Metabolites in colon contents of mice carrying gut microbiota from typically developing children (GC-MS)

Germ-free C57BL/6J mice were colonized by oral gavage with fecal microbiota from typically developing children, then bred so that their offspring inherited the human-derived community. Colon contents of these offspring were collected at postnatal day 45, extracted with methanol and profiled by gas chromatography–mass spectrometry after chemical derivatization. The mice ate an autoclaved plant-based rodent chow, so diet-derived compounds appear alongside host and bacterial metabolites. These animals served as the control group in a study comparing them with mice carrying microbiota from children with autism spectrum disorder.

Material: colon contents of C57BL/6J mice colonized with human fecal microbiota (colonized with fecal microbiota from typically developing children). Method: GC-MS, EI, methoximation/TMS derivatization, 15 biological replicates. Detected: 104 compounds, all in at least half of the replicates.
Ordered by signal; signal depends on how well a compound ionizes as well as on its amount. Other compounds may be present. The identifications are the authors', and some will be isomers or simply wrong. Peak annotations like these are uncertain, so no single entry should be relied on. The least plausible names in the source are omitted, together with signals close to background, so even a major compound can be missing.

1. Palmitic acid
2. Phosphate
3. Stearic acid
4. Succinic acid
5. Linoleic acid
6. 5-Aminopentanoic acid
7. Oleic acid
8. Glutamic acid
9. Glycerol
10. 5-Hydroxyindoleacetic acid
11. Valine
12. Proline
13. Lysine
14. Uracil
15. Pentadecanoic acid
16. Cholesterol
17. Ornithine
18. MG 18:2
19. Myristic acid
20. myo-Inositol
21. Galactose
22. Mannose
23. Lactic acid
24. Tyrosine
25. Fructose
26. beta-Sitosterol
27. Cysteine
28. Xylose
29. Glycerol 3-phosphate
30. Hydroxyproline
31. Leucine
32. Gentisic acid
33. Threonine
34. Syringic acid
35. Ribose
36. FA 18:1
37. Alanine
38. 2-Aminoadipic acid
39. Hydrocinnamic acid
40. Glucose
41. Methionine
42. Threonic acid
43. Phytosphingosine
44. Palmitoleic acid
45. MG 16:0
46. Benzoic acid
47. Maltose
48. Desaminotyrosine
49. Stigmasterol
50. Serine
51. Sebacic acid
52. Cholic acid
53. alpha-Tocopherol
54. Arachidic acid
55. 4-Hydroxyphenylacetic acid
56. Campesterol
57. Mannitol
58. Glutamine
59. 2-Hydroxy-3-methylbutyric acid
60. Gallic acid
61. Urea
62. Heptadecanoic acid
63. Glycolic acid
64. 5-Hydroxypentanoic acid
65. Adenine
66. Malonic acid
67. Nonanoic acid
68. Fumaric acid
69. Protocatechuic acid
70. 3-(3-Hydroxyphenyl)propanoic acid; detected in 14 of 15
71. Genistein
72. Shikimic acid
73. Catechol
74. Pyruvic acid
75. Thymine
76. 3-Hydroxyisobutyric acid
77. Inosine
78. Inositol phosphate
79. Adenosine
80. Monostearin
81. Creatinine
82. Citraconic acid
83. Sucrose
84. Pinitol
85. Isoleucine
86. Methylsuccinic acid
87. 3-Aminoisobutyric acid
88. gamma-Tocopherol
89. Caproic acid
90. Glutaric acid
91. Cellobiose
92. Malic acid
93. Glucose 6-phosphate; detected in 14 of 15
94. Galactinol
95. Daidzein
96. Glyceric acid
97. Cholestanol
98. Behenic acid; detected in 14 of 15
99. Pyrogallol
100. Lathosterol
101. Oxalic acid
102. Melibiose; detected in 13 of 15
103. Cyclo(Ala-Gly)
104. 4-Hydroxybenzoic acid; detected in 13 of 15

Palmitic acid leads the list and other long-chain fatty acids (stearic, linoleic, oleic) rank high, as does 5-aminopentanoic acid, a product of bacterial amino-acid fermentation. Plant sterols such as beta-sitosterol, stigmasterol and campesterol, the soy isoflavones genistein and daidzein, and phenolic acids such as syringic and gallic acid most likely come from the chow.